Central metabolites in the Chlamydomonas reinhardtii vip1-1 mutant after 14 days of nutrient starvation versus 24 h of growth

The vip1-1 mutant of Chlamydomonas reinhardtii lacks normal VIP1 activity, a kinase that makes inositol pyrophosphates, which are signalling molecules tied to nutrient sensing. Mutant cultures were sampled after 24 h of growth and after 14 days without fresh medium. Metabolites were measured by targeted ion-pair LC-MS/MS and normalized to dry weight.

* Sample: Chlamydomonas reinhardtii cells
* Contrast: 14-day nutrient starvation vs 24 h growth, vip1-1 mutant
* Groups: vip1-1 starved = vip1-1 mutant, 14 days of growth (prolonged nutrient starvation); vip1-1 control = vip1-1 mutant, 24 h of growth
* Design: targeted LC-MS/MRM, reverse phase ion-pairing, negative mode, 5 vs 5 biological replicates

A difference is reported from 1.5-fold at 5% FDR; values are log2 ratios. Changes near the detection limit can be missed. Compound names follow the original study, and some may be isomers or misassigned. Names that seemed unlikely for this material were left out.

Of 42 compounds compared, 1 was higher and 36 lower in “vip1-1 starved” than in “vip1-1 control”.

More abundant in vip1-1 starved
Glucose: +1.3, 5/5 agree.

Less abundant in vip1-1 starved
Glutathione disulfide: -4.2, 5/5 agree; Shikimic acid: -4.1, 5/5 agree; Glutamic acid: -3.8, 5/5 agree; Asparagine: -3.2, 5/5 agree; NAD+: -2.9, 5/5 agree; Aspartic acid: -2.8, 5/5 agree; 2-Oxoglutaric acid: -2.7, 5/5 agree; Dihydroxyacetone phosphate: -2.5, 5/5 agree; Ribose 5-phosphate: -2.4, 5/5 agree.
Glutamine: -2.3, 5/5 agree; NADH: -2.2, 5/5 agree; Fructose 1,6-bisphosphate: -2.1, 5/5 agree; Ribulose 5-phosphate or Xylulose 5-phosphate: -2.1, 5/5 agree; NADP+: -2.1, 5/5 agree; cis-Aconitic acid: -1.9, 5/5 agree; Leucine or Isoleucine: -1.9, 5/5 agree; Malic acid: -1.8, 5/5 agree; Fumaric acid: -1.8, 5/5 agree.
ATP: -1.7, 5/5 agree; Histidine: -1.6, 5/5 agree; Glucose 6-phosphate: -1.4, 5/5 agree; Phosphoenolpyruvic acid: -1.4, 5/5 agree; Serine: -1.4, 5/5 agree; Glyceraldehyde 3-phosphate: -1.4, 5/5 agree; Erythrose 4-phosphate: -1.3, 5/5 agree; Valine: -1.2, 5/5 agree; Alanine: -1.1, 5/5 agree.
6-Phosphogluconic acid: -1.0, 5/5 agree; Cystine: -0.9, 5/5 agree; Sedoheptulose 7-phosphate: -0.9, 5/5 agree; Tryptophan: -0.9, 5/5 agree; Methionine: -0.8, 5/5 agree; Tyrosine: -0.8, 5/5 agree; ADP-glucose: -0.7, 5/5 agree; Threonine: -0.6, 5/5 agree; Succinic acid: -0.6, 5/5 agree.

Almost every metabolite in the panel is lower after starvation, with the largest drops in glutathione disulfide, shikimic acid and glutamic acid, followed by asparagine, NAD+ and aspartic acid. Glucose rises. Values are per dry weight of cells from much older cultures, so a general dilution by stored material may add to the decreases.